== TG 18:2_18:3_20:0 ==

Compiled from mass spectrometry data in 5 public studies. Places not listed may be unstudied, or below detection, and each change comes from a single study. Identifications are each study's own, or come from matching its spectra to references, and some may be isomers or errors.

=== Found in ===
root (Arabidopsis thaliana) [1 study]
shoot (Arabidopsis thaliana) [1 study]
wing (Bombyx mori) [1 study]
seed (Coffea arabica) [1 study]
berry (Vitis vinifera) [1 study]

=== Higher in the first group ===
shoots of 14-day-old Arabidopsis thaliana seedlings grown in vitro; tunicamycin (100 ng/ml) vs DMSO, ire1a ire1b double mutant: 2.1-fold (n=6)
shoots of 14-day-old Arabidopsis thaliana seedlings grown in vitro; ire1a ire1b double mutant vs wild type, both on tunicamycin: 2.2-fold (n=6)

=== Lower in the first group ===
shoots of 14-day-old Arabidopsis thaliana seedlings grown in vitro; IRE1A-complemented vs ire1a ire1b double mutant, both on tunicamycin: 1.7-fold (n=6)
shoots of 14-day-old Arabidopsis thaliana seedlings grown in vitro; IRE1B-complemented vs ire1a ire1b double mutant, both on tunicamycin: 1.9-fold (n=6)